## Cer 18:2;O2/16:0

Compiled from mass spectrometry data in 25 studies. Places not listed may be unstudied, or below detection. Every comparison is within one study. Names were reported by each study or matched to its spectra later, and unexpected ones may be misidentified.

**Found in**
* blood plasma (Homo sapiens) | 4 studies
* blood serum (Homo sapiens) | 2 studies
* HCT116 cells (Homo sapiens) | 1 study
* HL-60 cells (Homo sapiens) | 1 study
* NCI-H460 cells (Homo sapiens) | 1 study
* 786-O xenograft tumor (Homo sapiens with Mus musculus) | 1 study
* Ramos cells (Homo sapiens) | 1 study
* feces (Homo sapiens) | 1 study
* gingiva (Homo sapiens) | 1 study
* AGS cells (Homo sapiens) | 1 study
* AGS cells (Homo sapiens with Human gammaherpesvirus 4) | 1 study
* cancer-associated adipocytes (Mus musculus) | 1 study
* skin (Mus musculus) | 1 study
* C2C12 cells (Mus musculus) | 1 study
* epididymal white adipose tissue (Mus musculus) | 1 study
* liver (Mus musculus) | 1 study
* visceral white adipose tissue (Mus musculus) | 1 study
* embryonic stem cells (Mus musculus) | 1 study
* heart (Mus musculus) | 1 study
* bone marrow-derived megakaryocytes (Mus musculus) | 1 study
* cecal content (Rattus norvegicus) | 1 study
* heart (Sus scrofa) | 1 study

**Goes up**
* C6-ceramide vs DMSO, uninfected cells — human AGS gastric carcinoma cells — 1.9-fold (n=3)
* C6-ceramide vs DMSO, EBV-infected cells — human AGS gastric carcinoma cells — 1.5-fold (n=3)
* postnatal day 3 vs embryonic day 18 — lenses of wild-type C57BL/6J mice — 2-fold (n=4)
* BCR knockout vs wild type, untreated — human Ramos Burkitt lymphoma cells — 1.8-fold (n=4)
* BCR knockout vs wild type, both with oligomycin (1 µM overnight) — human Ramos Burkitt lymphoma cells — 3.2-fold (n=4)
* high-fat diet vs standard diet, NQO1 transgenic — visceral white adipose tissue of adult male C57BL/6J mice — 2.2-fold (n=5)

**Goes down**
* A769662 plus erastin vs erastin alone (8 h) — SV40 large T-immortalized mouse embryonic fibroblasts — 1.5-fold (n=3)
* TOFA (8 h) vs DMSO — SV40 large T-immortalized mouse embryonic fibroblasts — 1.5-fold (n=3)
* TOFA plus erastin vs erastin alone (8 h) — SV40 large T-immortalized mouse embryonic fibroblasts — 1.6-fold (n=3)